# Protein-bound omega-hydroxyceramides across Fatp4 genotypes in newborn mouse epidermis

The corneocyte lipid envelope consists mainly of omega-hydroxyceramides with ultralong acyl chains bound covalently to cornified-envelope proteins. These lipids were released by alkaline methanolysis from newborn epidermis of three groups: heterozygous controls, Fatp4 mutants (wrfr allele) lacking the acyl-CoA synthetase FATP4, and mutants rescued with an involucrin-promoter Fatp1 transgene expressed in suprabasal keratinocytes.

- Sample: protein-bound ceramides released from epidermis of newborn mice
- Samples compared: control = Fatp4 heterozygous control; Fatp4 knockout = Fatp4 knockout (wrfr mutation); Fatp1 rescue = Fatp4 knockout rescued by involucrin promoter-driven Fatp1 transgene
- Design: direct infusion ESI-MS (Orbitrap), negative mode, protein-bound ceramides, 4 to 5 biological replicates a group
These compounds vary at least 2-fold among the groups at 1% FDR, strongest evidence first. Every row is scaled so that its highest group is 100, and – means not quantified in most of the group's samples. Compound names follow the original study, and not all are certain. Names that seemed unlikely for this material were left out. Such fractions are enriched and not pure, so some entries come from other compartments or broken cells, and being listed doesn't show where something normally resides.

- Cer 18:1;O2/32:0;O  control = 100, Fatp4 knockout = <1, Fatp1 rescue = 88
- Cer 17:1;O2/32:0;O  control = 100, Fatp4 knockout = 1, Fatp1 rescue = 98
- Cer 18:1;O2/30:0;O  control = 93, Fatp4 knockout = 4, Fatp1 rescue = 100
- Cer 17:1;O2/30:0;O  control = 82, Fatp4 knockout = 5, Fatp1 rescue = 100
- Cer 18:1;O2/32:2;O  control = 25, Fatp4 knockout = 100, Fatp1 rescue = 34
- Cer 18:1;O2/34:2;O  control = 42, Fatp4 knockout = 100, Fatp1 rescue = 49
- Cer 17:1;O2/36:1;O  control = 99, Fatp4 knockout = 34, Fatp1 rescue = 100

Saturated omega-hydroxyceramides with 30- or 32-carbon acyl chains fall to a few percent of their highest level in the mutant and return to near-control levels with the Fatp1 transgene. The monounsaturated 36:1 species on d17:1 also falls, to about a third. Diunsaturated 32:2 and 34:2 species instead peak in the mutant. This fits a need for FATP4 in activating ultralong omega-hydroxy fatty acids, most strongly the saturated ones. Controls come from 5 mice and the other groups from 4 each.